== Urinary metabolites in female C57BL/6 mice given repeated oral TCDD (3 µg/kg) versus sesame oil vehicle ==

Juvenile female C57BL/6 mice were gavaged every fourth day with 2,3,7,8-tetrachlorodibenzo-p-dioxin (TCDD) in sesame oil, or with sesame oil alone, and urine collected over two hours on day 26 was profiled by targeted LC-MS/MS. TCDD is a persistent environmental contaminant that activates the aryl hydrocarbon receptor, a transcription factor that induces drug-metabolizing enzymes and alters hepatic metabolism. Unlike humans, mice synthesize their own ascorbic acid in the liver from glucuronic acid.

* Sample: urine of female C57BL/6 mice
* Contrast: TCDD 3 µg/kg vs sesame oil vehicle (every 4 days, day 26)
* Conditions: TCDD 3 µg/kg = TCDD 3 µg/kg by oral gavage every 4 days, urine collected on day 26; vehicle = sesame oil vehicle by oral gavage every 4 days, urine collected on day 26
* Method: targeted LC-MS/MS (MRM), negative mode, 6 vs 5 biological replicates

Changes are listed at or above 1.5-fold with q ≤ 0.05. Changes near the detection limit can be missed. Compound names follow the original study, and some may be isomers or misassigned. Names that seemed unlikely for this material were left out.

Of 45 compounds tested, 4 were higher and 1 lower in “TCDD 3 µg/kg” than in “vehicle”.

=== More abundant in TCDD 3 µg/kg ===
metabolite,fold_change,consistent_replicates,q
Ascorbic acid,320×,6/6,7e-05
Aspartic acid,3.9×,6/6,0.02
Glycolic acid,2.7×,6/6,0.0003
Glucuronic acid,1.7×,6/6,0.01

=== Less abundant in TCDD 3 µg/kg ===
compound,fold_change,consistent_replicates,q
Pyruvic acid,2×,6/6,0.01

Ascorbic acid shows by far the largest rise, together with a smaller increase in glucuronic acid, its precursor in the mouse liver's ascorbate synthesis pathway. Aspartic and glycolic acid are also higher, and pyruvic acid is lower. Spot urine was collected over a short window, so differences in urine dilution between animals can affect individual values.